Metabolites detected in human serum from adults with hypertension, hyperlipidemia, both, or neither (HILIC, positive ion mode)

Fasting serum was collected from adults aged 40 and over in Yunnan, China. They were healthy controls or had hypertension, hyperlipidemia, or both, and none were taking lipid-lowering drugs. Metabolites were extracted with acetonitrile and methanol and profiled by hydrophilic interaction chromatography with Orbitrap mass spectrometry in positive ion mode. This list gives the compounds annotated across all samples together.

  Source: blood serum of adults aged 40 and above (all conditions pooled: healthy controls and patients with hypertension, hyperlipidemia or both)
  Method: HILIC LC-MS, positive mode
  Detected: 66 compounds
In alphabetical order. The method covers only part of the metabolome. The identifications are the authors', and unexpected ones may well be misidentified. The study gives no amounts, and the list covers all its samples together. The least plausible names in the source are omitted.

  1-Methylguanosine
  1-Methylnicotinamide
  2-Methylbutyrylcarnitine
  3-Hydroxyisovalerylcarnitine
  4-Guanidinobutanoic acid
  5'-Methylthioadenosine
  Adenine
  ADMA
  Ala-Pro
  Arginine
  Betaine
  Biliverdin
  CAR 10:0
  CAR 2:0
  CAR 4:0
  Carnitine
  Cholic acid
  Citrulline
  Cotinine
  Creatinine
  Glu-Val
  Glutamic acid
  Glutamine
  Gly-Pro
  Gly-Val
  Glycerophosphocholine
  Glycocholic acid
  Guanosine
  Hypoxanthine
  Indoxyl sulfate
  Inosine
  Kynurenine
  LacCer 18:1;O2/16:0
  LPC 16:0
  LPC 16:1
  LPC 18:2
  LPC 20:4
  LPC 22:5
  Lysine
  Methionine
  N1-Methyl-4-pyridone-3-carboxamide
  N2,N2-Dimethylguanosine
  N4-Acetylcytidine
  Ornithine
  PC 16:0_16:0
  PC 16:0_22:4
  PC 16:0_22:5
  PC 18:0_22:6
  PC 20:4/P-18:0
  PC P-16:0_18:1
  PC P-18:1_20:4
  PE P-16:0/22:6
  PE P-18:1_18:2
  Phenylalanine
  Pipecolic acid
  SM 18:1;O2/16:0
  SM 18:1;O2/18:0
  SM 18:1;O2/18:1
  SM 18:1;O2/24:1
  Sphinganine
  Taurine
  Trigonelline
  Trimethylamine N-oxide
  Tryptophan
  Ureidopropionic acid
  Uridine

Positive mode picks up short- and medium-chain acylcarnitines, lysophosphatidylcholines, plasmalogen phosphatidylcholines and ethanolamines, and several sphingomyelins; sphingomyelins and phosphatidylcholines were among the lipid classes the study highlighted. Dipeptides such as Gly-Pro and Ala-Pro are also present, along with the methylarginine ADMA and trimethylamine N-oxide. Cotinine, a nicotine metabolite, reflects tobacco exposure in some participants.